**Glycerolipid species detected in maize leaves**

Leaf tissue was punched from three maize genotypes: the temperate inbred B73, the subtropical inbred CML312, and the Mexican highland open-pollinated variety Palomero Toluqueño. Samples covered several developmental stages, leaf positions and leaf zones. Lipids were extracted with methyl tert-butyl ether and methanol, then profiled by reversed-phase liquid chromatography–mass spectrometry in positive ion mode.

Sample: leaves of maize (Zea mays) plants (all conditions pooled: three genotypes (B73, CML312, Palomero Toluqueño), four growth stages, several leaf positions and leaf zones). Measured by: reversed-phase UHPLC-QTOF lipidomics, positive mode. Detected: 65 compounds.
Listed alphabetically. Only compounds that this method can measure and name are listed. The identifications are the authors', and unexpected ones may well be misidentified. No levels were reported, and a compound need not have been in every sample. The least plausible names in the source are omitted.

* DG 16:0_18:3
* DG 16:1_18:3
* DG 18:0_18:3
* DG 18:3_18:3
* DG 34:1
* DG 34:2
* DG 36:2
* DG 36:4
* DG 36:5
* DGDG 16:0_18:2
* DGDG 16:1_18:3
* DGDG 18:0_18:3
* DGDG 18:1_18:3
* DGDG 18:3_18:3
* LPC 16:0
* LPC 18:0
* LPC 18:1
* LPC 18:2
* LPC 18:3
* LPE 18:2
* LPE 18:3
* MGDG 16:0_18:2
* MGDG 16:0_18:3
* MGDG 16:1_18:3
* MGDG 18:0_18:3
* MGDG 18:2_18:2
* MGDG 18:3_18:3
* PC 16:0_18:2
* PC 16:0_18:3
* PC 18:2_18:3
* PC 18:3_18:3
* PC 34:1
* PC 34:2
* PC 36:2
* PC 36:3
* PC 36:4
* PC 36:5
* PE 18:0_18:3
* PE 18:2_18:3
* PE 18:3_18:3
* PE 34:2
* PG 16:0_16:1
* PG 16:0_18:2
* PG 16:0_18:3
* SQDG 16:0_18:3
* SQDG 18:2_18:3
* TG 16:0_16:0_18:1
* TG 16:0_16:0_18:2
* TG 16:0_16:0_18:3
* TG 16:0_18:1_18:1
* TG 16:0_18:1_18:2
* TG 16:0_18:2_18:2
* TG 16:0_18:2_18:3
* TG 16:0_18:3_18:3
* TG 18:1_18:1_18:2
* TG 18:1_18:2_18:2
* TG 18:2_18:2_18:3
* TG 18:2_18:3_18:3
* TG 18:3_18:3_18:3
* TG 50:2
* TG 50:4
* TG 50:5
* TG 54:3
* TG 54:5
* TG 54:6

The galactolipids MGDG and DGDG, the sulfolipid SQDG and phosphatidylglycerol are the characteristic lipids of chloroplast thylakoid membranes, and many of these species carry linolenic acid (18:3) chains. Triacylglycerols, diacylglycerols and the extraplastidic phospholipids PC and PE are also listed, along with their lyso forms. Several species are given only as total carbon and double-bond counts, without resolved acyl chains.